**Lipids detected in positive ion mode in human HCT116 colorectal cancer cells carrying a control vector**

HCT116 is a human colorectal carcinoma cell line. These vector-control cells were the reference in a study of ECI2, an auxiliary enzyme of fatty-acid beta-oxidation. Lipids were measured by targeted LC-MS/MS in positive ion mode, which covers neutral lipids, ether-linked phospholipids, sphingolipids and acylcarnitines.

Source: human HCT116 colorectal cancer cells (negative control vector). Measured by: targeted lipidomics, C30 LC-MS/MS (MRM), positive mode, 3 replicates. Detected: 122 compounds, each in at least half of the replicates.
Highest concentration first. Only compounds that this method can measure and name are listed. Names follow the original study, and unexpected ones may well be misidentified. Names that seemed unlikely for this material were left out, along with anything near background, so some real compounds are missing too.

rank,name
1,PE P-16:0_18:1
2,PC O-16:0_16:0
3,PE P-18:1_18:1
4,TG 16:0_18:1_18:1
5,PE P-16:0_20:4
6,TG 16:0_16:1_18:1
7,PE P-18:0_18:1
8,TG 16:0_16:0_18:1
9,PE P-16:0_16:1
10,PE P-16:0_22:4
11,TG 18:1_18:1_18:1
12,PE P-18:1_20:4
13,TG 14:0_16:0_18:1
14,TG 14:0_16:1_18:1
15,PC O-16:0_18:2
16,TG 16:1_18:1_18:1
17,TG 16:1_16:1_18:1
18,TG 16:0_16:0_16:1
19,HexCer 18:1;O2/16:0
20,PE P-16:0_22:5
21,PE P-16:0_18:2
22,PE P-16:0_22:6
23,PE P-18:0_20:4
24,TG 16:0_18:0_18:1
25,PC O-18:0_16:0
26,Cer 18:1;O2/24:1
27,Coenzyme Q10
28,HexCer 18:1;O2/24:1
29,TG 16:0_16:1_16:1
30,TG 18:0_18:1_18:1
31,TG 18:1_18:1_20:1
32,HexCer 18:1;O2/24:0
33,PC O-18:1_16:0
34,PE P-16:0_20:3
35,LPC 16:1
36,PE P-18:1_18:2
37,TG 14:0_16:0_16:1
38,PE P-18:1_22:6
39,Cer 18:1;O2/16:0
40,TG 16:0_18:1_18:2
41,PC O-16:0_20:4
42,TG 16:0_16:0_16:0
43,LPE P-16:0
44,TG 18:1_18:1_18:2
45,PC O-16:0_16:1
46,PE P-18:1_22:4
47,Cer 18:1;O2/24:0
48,TG 14:0_16:0_16:0
49,PE P-18:0_22:5
50,TG 16:0_16:0_18:0
51,LPE 18:1
52,SPB 18:1;O2
53,Cer 18:0;O2/16:0
54,PE P-18:1_22:5
55,TG 16:1_18:1_18:2
56,PE P-18:0_22:6
57,PE P-18:0_20:3
58,PC O-18:1_20:4
59,HexCer 18:1;O2/22:0
60,TG 14:0_16:0_18:0
61,Cer 18:1;O2/22:0
62,PE P-18:0_22:4
63,TG 18:0_18:0_18:1
64,LPC O-16:0
65,LPE 16:1
66,LPE 16:0
67,TG 14:0_16:1_18:2
68,PC O-18:0_20:4
69,SM 18:1;O2/16:0
70,TG 16:0_18:0_18:0
71,LPE 18:2
72,Cer 18:0;O2/24:0
73,Cer 18:2;O2/16:0
74,CAR 16:0
75,CAR 18:1
76,LPC O-18:1
77,LPE 18:0
78,TG 16:0_18:1_20:4
79,SM 18:0;O2/16:0
80,Cer 18:0;O2/22:0
81,BMP 18:1_22:6
82,Cer 18:1;O2/18:0
83,CAR 16:1
84,SM 18:1;O2/24:1
85,Cer 18:1;O2/23:0
86,TG 18:0_18:1_20:4
87,LPE 20:4
88,Cer 18:1;O2/20:0
89,TG 18:1_18:2_18:2
90,Cer 18:1;O2/14:0
91,SPB 18:0;O2
92,DG 18:0_20:3
93,Cer 18:0;O2/18:0
94,CAR 14:0
95,CAR 5:0
96,LPC 16:0
97,LPC 20:3
98,LPC O-18:0
99,SM 18:1;O2/24:0
100,LPC 14:0
101,SM 18:2;O2/24:1
102,LPE 22:6
103,LPC 18:1
104,SM 18:1;O2/16:1
105,TG 18:0_18:0_18:0
106,CAR 18:0
107,SM 18:1;O2/14:0
108,CAR 2:0
109,CAR 18:2
110,CAR 14:1
111,LPC 22:6
112,CAR 3:0
113,CAR 4:0
114,LPE 22:5
115,LPC 18:2
116,Carnitine
117,CAR 6:0
118,CAR 12:0
119,CAR 8:0
120,LPC 18:0
121,LPC 20:4
122,CAR 10:0

Plasmalogen phosphatidylethanolamines (PE P- species, led by PE P-16:0_18:1) and ether-linked PCs are prominent. Triacylglycerols built mainly from 16:0, 16:1 and 18:1 chains make up much of the rest. Ceramides and hexosylceramides with 16:0 and 24:0/24:1 acyl chains are also well represented.